Diacylglycerols and triacylglycerols detected in synaptic junctions isolated from rat brain

Synaptic junctions are the detergent-resistant complexes of presynaptic active zone, synaptic cleft and postsynaptic density membrane. They are prepared by extracting purified synaptosomes with detergent and centrifuging again. Lipids were profiled by direct-infusion shotgun mass spectrometry, which reports sum compositions. This page covers the diacyl- and triacylglycerols detected in positive mode.

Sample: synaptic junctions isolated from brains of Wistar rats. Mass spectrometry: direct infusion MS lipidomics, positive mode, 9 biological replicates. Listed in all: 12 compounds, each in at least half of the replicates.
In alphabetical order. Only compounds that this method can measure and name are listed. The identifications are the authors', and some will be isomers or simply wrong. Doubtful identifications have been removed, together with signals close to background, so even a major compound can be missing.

| metabolite | detected in |
| --- | --- |
| DG 32:0 | 8/9 |
| DG 34:1 | 9/9 |
| DG 36:1 | 6/9 |
| DG 36:4 | 8/9 |
| DG 38:4 | 9/9 |
| TG 48:0 | 9/9 |
| TG 50:0 | 6/9 |
| TG 50:1 | 9/9 |
| TG 52:1 | 7/9 |
| TG 54:4 | 9/9 |
| TG 54:5 | 7/9 |
| TG 54:6 | 7/9 |

Five diacylglycerols from 32:0 to 38:4 were detected, along with triacylglycerols from 48:0 to 54:6. Diacylglycerols such as 38:4 are intermediates of phospholipase C signalling, but this list only shows that they were detected.